# TG 56:6

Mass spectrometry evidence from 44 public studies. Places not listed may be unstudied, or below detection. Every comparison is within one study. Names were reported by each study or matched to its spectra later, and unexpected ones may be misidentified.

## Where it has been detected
* blood plasma (Homo sapiens) | 7 studies
* blood serum (Homo sapiens) | 4 studies
* liver (Mus musculus) | 3 studies
* whole body (Anopheles coluzzii with Plasmodium falciparum) | 1 study
* seedling (Arabidopsis thaliana) | 1 study
* young adult (Caenorhabditis elegans) | 1 study
* adult (Caenorhabditis elegans) | 1 study
* seed (Chenopodium album) | 1 study
* seed (Chenopodium formosanum) | 1 study
* seed (Chenopodium quinoa) | 1 study
* blood plasma (Gadus morhua) | 1 study
* blood (Homo sapiens) | 1 study
* Huh7 cells (Homo sapiens) | 1 study
* aortic valve (Homo sapiens) | 1 study
* skeletal muscle (Homo sapiens) | 1 study
* heart left ventricle (Homo sapiens) | 1 study
* neuroblastoma PDX-derived organoid cells (Homo sapiens) | 1 study
* breast milk (Homo sapiens) | 1 study
* SH-SY5Y cells (Homo sapiens) | 1 study
* THP-1 macrophages (Homo sapiens) | 1 study
* esophageal squamous cell carcinoma cells (Homo sapiens) | 1 study
* OVCAR-8 cells (Homo sapiens) | 1 study
* monocyte-derived macrophages (Homo sapiens with Mycobacterium tuberculosis) | 1 study
* gastrocnemius muscle (Mus musculus) | 1 study
* C2C12 cells (Mus musculus) | 1 study
* heart (Mus musculus) | 1 study
* blood plasma (Mus musculus) | 1 study
* brown adipose tissue (Mus musculus) | 1 study
* cerebral cortex (Mus musculus) | 1 study
* alveolar macrophages (Mus musculus) | 1 study
* ovary (Mytilus edulis) | 1 study
* testis (Mytilus edulis) | 1 study
* left ventricle (Papio anubis) | 1 study
* liver (Rattus norvegicus) | 1 study
* leaf (Solanum lycopersicum) | 1 study
* ocean water column (microbial community) | 1 study

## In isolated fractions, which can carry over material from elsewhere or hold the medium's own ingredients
* liver, microsomes (Gadus morhua) | 1 study
* brain, synaptic junctions (Mus musculus) | 1 study

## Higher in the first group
* blood plasma of male C57BL/6J background mice | ob/ob vs wild type, both on high-fat diet | 2.1-fold (n=9)
* blood plasma of male C57BL/6J background mice | high-fat diet vs chow, wild type | 3.9-fold (n=9)
* synaptic junctions isolated from brains of C57BL/6J mice | enriched environment vs standard housing | 1.6-fold (n=8)
* liver of female mice fed a high-fat, high-fructose, cholesterol-rich diet | hepatocyte PGC-1α4 overexpression vs Alb-Cre control, females on MASLD diet | 3.2-fold (n=10)
* liver of male mice fed a high-fat, high-fructose, cholesterol-rich diet | hepatocyte PGC-1α4 overexpression vs Alb-Cre control, males on MASLD diet | 5.3-fold (n=11)
* megakaryocytes from bone marrow of C57BL/6J mice | day 7 thrombopoietin culture vs freshly isolated day 0 | 7.6-fold (n=3)
* whole 11-day-old Arabidopsis thaliana seedlings grown on agar plates | ahp2,3,5 triple mutant vs wild type, without NaCl | 5.3-fold (n=5)
* whole 11-day-old Arabidopsis thaliana seedlings grown on agar plates | arr1,10,12 triple mutant vs wild type, without NaCl | 3.4-fold (n=5)
* whole 11-day-old Arabidopsis thaliana seedlings grown on agar plates | ahp2,3,5 triple mutant vs wild type, both 200 mM NaCl for 24 h | 5.9-fold (n=5)
* whole 11-day-old Arabidopsis thaliana seedlings grown on agar plates | arr1,10,12 triple mutant vs wild type, both 200 mM NaCl for 24 h | 7.3-fold (n=5)

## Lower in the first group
* SV40 large T-immortalized mouse embryonic fibroblasts | A769662 (8 h) vs DMSO | 3.6-fold (n=3)
* SV40 large T-immortalized mouse embryonic fibroblasts | A769662 plus erastin vs erastin alone (8 h) | 2.5-fold (n=3)
* SV40 large T-immortalized mouse embryonic fibroblasts | TOFA (8 h) vs DMSO | 3-fold (n=3)
* SV40 large T-immortalized mouse embryonic fibroblasts | TOFA plus erastin vs erastin alone (8 h) | 3.6-fold (n=3)
* human OVCAR-8 ovarian carcinoma cells | MMD re-expression vs empty vector, both in MMD knockout | 1.7-fold (n=3)

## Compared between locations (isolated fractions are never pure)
* Mytilus edulis | ovary vs testis | 3-fold higher (n=43)